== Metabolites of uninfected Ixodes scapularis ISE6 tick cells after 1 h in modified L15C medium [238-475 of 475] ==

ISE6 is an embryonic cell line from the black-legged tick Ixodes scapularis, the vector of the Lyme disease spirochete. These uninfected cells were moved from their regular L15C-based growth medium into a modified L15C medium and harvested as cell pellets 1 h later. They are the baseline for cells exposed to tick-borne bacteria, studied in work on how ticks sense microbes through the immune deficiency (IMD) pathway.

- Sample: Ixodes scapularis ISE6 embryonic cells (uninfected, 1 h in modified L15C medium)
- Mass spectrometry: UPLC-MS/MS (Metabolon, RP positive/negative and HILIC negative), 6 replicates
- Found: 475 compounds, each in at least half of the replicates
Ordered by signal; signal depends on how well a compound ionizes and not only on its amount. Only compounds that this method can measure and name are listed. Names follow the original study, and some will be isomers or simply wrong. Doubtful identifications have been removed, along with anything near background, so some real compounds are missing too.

2-Hydroxyglutaric acid; SM 39:1;O2 (tentative); gamma-Glu-Leu; 2,3-Dihydroxybutyric acid; Homoserine: detected in 5 of 6; Tyramine O-sulfate; alpha-Tocopherol; N-Acetylaspartic acid; dGMP; 2'-O-Methylcytidine; Erythrose; Glycerol; LPS 18:1; Putrescine; SM 42:3;O2 (tentative); Xanthine.
N-Acetylglutamic acid; Galactitol; gamma-Glu-Ile (tentative); dCMP; N-Acetylhistamine; Taurine; SM 18:1;O2/23:0 (tentative); Glycerol 3-phosphate; Allantoin; ADP; FA 22:5; Indole-3-carboxaldehyde; 3'-AMP; 3-Phosphoglyceric acid; Ribulonic acid or Xylulonic acid or Lyxonic acid (tentative); dTMP.
S-Adenosylhomocysteine; Mead acid; Pyridoxine; N-Acetylglutamine; CAR 16:0; PC 16:1_18:3 (tentative): detected in 5 of 6; N-Acetylalanine; Fructose; Methylsuccinic acid; NMN; Ophthalmic acid; LPE 18:2 (tentative); Methyl phosphate; Glycerophosphoserine (tentative); Deoxyadenosine; Pseudouridine.
2,4-Dihydroxybutanoic acid; Cer 32:1;O2 (tentative); 3'-GMP; Methylmalonic acid; LPE 18:0 (tentative); PC 18:0_22:6; FA 20:1; CAR 20:0 (tentative); CAR 3:0;DC; gamma-Glu-His; UMP; S-Methylcysteine; Gly-Val; Methylguanidine; Thymidine; Mannitol or Sorbitol.
Trimethylamine N-oxide; PG 18:0_18:1; Arabonic acid or Xylonic acid; 3-Hydroxyisovaleric acid; 3'-UMP; Glucuronic acid; Galactosylhydroxylysine; LPI 16:0 (tentative); 13-HODE or 9-HODE; PI 18:0_20:4: detected in 5 of 6; LPC 18:2; LPC 16:1 (tentative); Galactonic acid; Citric acid; Deoxyuridine; 2-Methylcitric acid or Homocitric acid.
DG 18:1_18:1 (tentative); N-Formylmethionine; UDP-galactose; PI 18:1_18:2 (tentative); Glycerophosphoglycerol; Gulonic acid (tentative); PI 18:1_20:4 (tentative); N-Acetylmethionine; Malonic acid; 1-Methyladenine; Glycerophosphoinositol (tentative); Deoxyguanosine; SPB 16:1;O2 (tentative); Dimethylethanolamine; Nonadecanoic acid; gamma-Glu-Lys.
2-Hydroxystearic acid; Ribonic acid; Cysteine-glutathione disulfide; 2-Oxoglutaramic acid (tentative); 2-Hydroxypalmitic acid; N6-Methyllysine; 2-Phosphoglyceric acid; N2-Acetylornithine; Acetylglycine; 1-Methyl-4-imidazoleacetic acid; FA 14:1; Phosphoenolpyruvic acid; LPE P-16:0 (tentative); FA 16:2; Histamine; Sedoheptulose 7-phosphate.
CAR 16:1 (tentative); Gluconic acid; N-Acetylhistidine; Phosphoarginine; FAD; Benzoic acid; PE 16:0_22:6 (tentative); N-Acetylarginine; Thiamine; Citraconic acid or Glutaconic acid; CDP-ethanolamine; LPE 20:4 (tentative); Gly-Leu; dAMP 3'; Sedoheptulose; N-Acetylthreonine.
4-Hydroxyphenyllactic acid; 5-Hydroxylysine; Imidazolelactic acid; CAR 18:2 (tentative); LPC 16:0 (tentative): detected in 4 of 6; N-Acetylglucosamine 6-phosphate; N2,N2-Dimethylguanosine; CAR 20:1 (tentative); 3-Hydroxyisobutyric acid; 2',3'-Cyclic GMP; 3,4-Dihydroxybutyric acid; Oleoyl ethanolamide; CAR 6:0; Dihydrouridine; LPI 18:1; 3-Methylcytidine.
5-Methylcytidine; Uracil; Aconitic acid; Riboflavin; N1-Acetylspermidine or N8-Acetylspermidine; gamma-Glu-Tyr; Caprylic acid; LPG 18:1 (tentative); Nicotinamide riboside; 2-Aminoadipic acid; N5-Acetylornithine; Pyridoxine 5'-phosphate: detected in 4 of 6; Arachidonic acid; DG 18:1_18:2; LPS 16:0 (tentative): detected in 5 of 6; Arabitol or Xylitol.
5-Methyluridine; Deoxyinosine; Saccharopine; FA 22:1; Pantetheine; N6-Acetyllysine; C-Glycosyltryptophan; Thymidine 3'-monophosphate; N-Acetyl-beta-alanine; Pyridoxal 5'-phosphate; Xanthosine 5'-monophosphate; 2-Hydroxy-3-methylbutyric acid; SM 18:1;O2/16:0;O; Azelaic acid: detected in 5 of 6; Succinyladenosine; SM 33:2;O2 (tentative).
Phe-Gly; gamma-Glu-Phe; Val-Gly; 4-Hydroxyphenylpyruvic acid; Ile-Gly; PC 16:0_22:6; N-Acetylasparagine; SM 31:1;O2 (tentative); 3-Methylglutaconic acid; 2-Hydroxyisocaproic acid; 2',3'-Cyclic UMP; Caproic acid: detected in 5 of 6; LPC 18:3 (tentative): detected in 5 of 6; Cytidylylcytidine (tentative); Ribose; IMP.
CAR 8:0: detected in 5 of 6; Thymine: detected in 5 of 6; N-Acetylvaline; Phosphothreonine; LPG 18:0; 3-Hydroxybutyric acid: detected in 4 of 6; LPI 18:2 (tentative): detected in 5 of 6; Retinol; 2-Hydroxy-3-methylpentanoic acid; Trp-Gly; Heptanoic acid: detected in 5 of 6; Dephospho-CoA: detected in 5 of 6; Cytidine 2',3'-cyclic phosphate; N-Acetylphenylalanine; Dihydrobiopterin: detected in 4 of 6; PE 16:0_18:0 (tentative): detected in 3 of 6.
CAR 20:2 (tentative): detected in 5 of 6; Pantetheine 4'-phosphate; Uric acid: detected in 3 of 6; LPC P-16:0 (tentative); 2'-O-Methyluridine; Adenosine 2',3'-cyclic phosphate; N-Acetylleucine; ADP-ribose: detected in 5 of 6; Orotidine; Dihydroorotic acid; 3-(3-Amino-3-carboxypropyl)uridine (tentative); Suberic acid: detected in 4 of 6; FMN; Anthranilic acid: detected in 3 of 6; Cysteinesulfinic acid: detected in 4 of 6; N-Acetylisoleucine: detected in 5 of 6.
LPI 20:4 (tentative): detected in 4 of 6; Maltose: detected in 4 of 6; N6-Carbamoylthreonyladenosine; N-Acetyltyrosine; LPC 20:4 (tentative): detected in 3 of 6; DG 16:0_18:1 (tentative): detected in 3 of 6; 4-Pyridoxic acid: detected in 3 of 6; LPG 18:2 (tentative): detected in 3 of 6; UDP-glucose: detected in 4 of 6; Indolelactic acid: detected in 4 of 6; Ribitol: detected in 4 of 6; N-Acetylglucosamine 1-phosphate: detected in 3 of 6; Xanthosine: detected in 5 of 6; 2-Hydroxydecanoic acid: detected in 3 of 6.